Title: Metabolites detected in human HEK293 cells by negative-mode LC-MS

Human embryonic kidney 293 cells were sampled in logarithmic growth, both as adherent cultures in medium with 10%, 1% or no fetal bovine serum and as a line adapted to serum-free suspension culture. Metabolites were extracted with cold methanol and profiled by untargeted reversed-phase liquid chromatography–tandem mass spectrometry in negative ion mode. This list pools the compounds named across all culture conditions.

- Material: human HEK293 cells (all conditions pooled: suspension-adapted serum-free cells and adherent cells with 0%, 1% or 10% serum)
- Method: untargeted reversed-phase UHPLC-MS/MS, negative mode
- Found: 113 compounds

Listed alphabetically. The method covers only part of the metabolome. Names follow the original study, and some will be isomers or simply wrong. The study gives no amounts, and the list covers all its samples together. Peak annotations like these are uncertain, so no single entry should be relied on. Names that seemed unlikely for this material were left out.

- 1-Methylguanosine
- 2-Hydroxyglutaric acid
- 2-Oxoglutaric acid
- 3-Hydroxy-3-methylglutaric acid
- 3-Hydroxyisobutyric acid
- 3-Phosphoglyceric acid
- 4'-Phosphopantothenic acid
- 5-Methyltetrahydrofolic acid
- Adenylosuccinic acid
- ADP
- AMP
- Arachidonic acid
- Asparagine
- Aspartic acid
- Biotin
- CAR 12:0
- CAR 6:0
- CDP-ethanolamine
- Citric acid
- Creatinine
- Cysteine-glutathione disulfide
- Cystine
- dAMP
- Deoxyguanosine
- Deoxyinosine
- Deoxyuridine
- Dephospho-CoA
- Dihomo-gamma-linolenic acid
- dTMP
- FA 20:1
- FA 22:5
- FA 22:6
- FAD
- FMN
- Fructose 1,6-bisphosphate
- Fumaric acid
- gamma-Glu-Cys
- gamma-Glu-Met
- gamma-Glu-Ser
- GDP
- GDP-fucose
- Glutamic acid
- Glutamine
- Gly-Thr
- Glycerophosphoglycerol
- Guanine
- Histidine
- Hypoxanthine
- Ile-Asn
- Ile-Gly
- Ile-Leu
- IMP
- Ketoleucine
- Leu-Asp
- LPE 14:0
- LPE 16:0
- LPE 18:0
- LPE 18:1
- LPE 20:1
- LPE 20:3
- LPE 22:4
- LPE 22:6
- LPE P-16:0
- LPE P-18:1
- LPG 18:1
- LPI 20:4
- LPS 18:0
- LPS 18:1
- Malic acid
- N-Acetylalanine
- N-Acetylasparagine
- N-Acetylaspartic acid
- N-Acetylglucosamine 6-phosphate
- N-Acetylglutamic acid
- N-Acetylmethionine
- N-Acetylneuraminic acid
- N-Acetylthreonine
- Ornithine
- Pantetheine
- Pantetheine 4'-phosphate
- Pantothenic acid
- PE 18:1_18:2
- PG 16:1_18:1
- Phe-Gly
- Phe-Met
- Phe-Tyr
- Phosphoribosyl formamidocarboxamide
- Pro-Trp
- Pseudouridine
- Pyridoxal 5'-phosphate
- Pyroglutamic acid
- Pyrophosphate
- Ribose 5-phosphate
- Ribulose 5-phosphate
- S-Lactoylglutathione
- Ser-Phe
- Serine
- Succinic acid
- Succinyladenosine
- Thr-Pro
- Thr-Tyr
- Threonine
- Thymidine
- Trp-Ile
- Tyr-Leu
- Tyr-Pro
- UMP
- Uridine
- Val-Trp
- Val-Tyr
- Val-Val
- Xanthine
- Xanthosine

The names span central carbon metabolism (citric, malic, fumaric and succinic acids, 2-oxoglutarate, fructose 1,6-bisphosphate, pentose phosphates), nucleotides and their breakdown products, coenzyme A precursors, and many lysophosphatidylethanolamines. Some cultures contained serum and others did not, so a few compounds may come partly from the medium and not be made by the cells.